Metabolites in culture medium of patient-derived glioblastoma stem-like cell spheroids (HILIC LC-MS, positive mode)

Glioblastoma stem-like cells from a patient's tumour were grown as spheroids, and the spent medium was collected for untargeted metabolite profiling. These cells are a self-renewing tumour subpopulation thought to sustain glioblastoma growth. The medium contains supplied nutrients as well as what the cells take up or release.

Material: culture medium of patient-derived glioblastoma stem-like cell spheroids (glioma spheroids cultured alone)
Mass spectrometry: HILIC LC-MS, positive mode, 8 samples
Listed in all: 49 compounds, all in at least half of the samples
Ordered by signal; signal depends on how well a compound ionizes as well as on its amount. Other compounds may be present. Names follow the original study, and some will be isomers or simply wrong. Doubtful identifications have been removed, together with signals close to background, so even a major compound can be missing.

rank	molecule
1	Nicotinamide
2	Arginine
3	Isoleucine
4	Phenylalanine
5	Pyroglutamic acid
6	Histidine
7	Glutamine
8	Tyrosine
9	Thiamine
10	Valine
11	5'-Methylthioadenosine
12	Carnitine
13	PC 16:0_18:1
14	CAR 5:0
15	N6-Acetyllysine
16	PC 16:0_18:2
17	CAR 3:0
18	Serine
19	PC 18:0_18:1
20	2-Aminoadipic acid
21	Riboflavin
22	PC 14:0_16:0
23	PC 18:1_18:1
24	ADMA
25	SM 34:1;O2
26	PE 18:0_18:1
27	Pyridoxamine
28	Glutamic acid
29	LPC 16:0
30	Cystine
31	Methionine sulfoxide
32	Alanine
33	Uracil
34	1-Methyladenosine
35	Betaine
36	MG 16:0
37	CAR 2:0
38	MG 18:0
39	Asparagine
40	SM 18:1;O2/18:1
41	PC O-16:0/18:1
42	SM 18:1;O2/24:1
43	LPC 14:0
44	LPC 18:2
45	CAR 10:0
46	Glutathione
47	Deoxycytidine
48	CAR 8:0
49	SM 18:1;O2/22:0

Medium ingredients such as nicotinamide, arginine and essential amino acids dominate. Pyroglutamic acid is prominent, but it can arise non-enzymatically from glutamine, so part of its signal may come from the medium rather than from the cells.